PS 16:0_18:0

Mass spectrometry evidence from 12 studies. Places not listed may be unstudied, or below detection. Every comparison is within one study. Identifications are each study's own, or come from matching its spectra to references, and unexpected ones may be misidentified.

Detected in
CHO-K1 cells (Cricetulus griseus): 1 study
HCT116 cells (Homo sapiens): 1 study
HEK293T cells (Homo sapiens): 1 study
iPSC-derived brain organoids (Homo sapiens): 1 study
colorectal tumor (Homo sapiens): 1 study
HEC-1-B cells (Homo sapiens): 1 study
skin (Mus musculus): 1 study
B cells (Mus musculus): 1 study
cerebral cortex (Mus musculus): 1 study
hippocampus (Mus musculus): 1 study
skeletal muscle satellite cells (Ovis aries): 1 study
liver (Sus scrofa): 1 study

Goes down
ECI2 overexpression vs negative control vector — human HCT116 colorectal cancer cells — 1.6-fold (n=3)
insulin adipogenic induction vs uninduced — cultured skeletal muscle satellite cells isolated from longissimus dorsi of 1-day-old Hu sheep — 1.7-fold (n=6)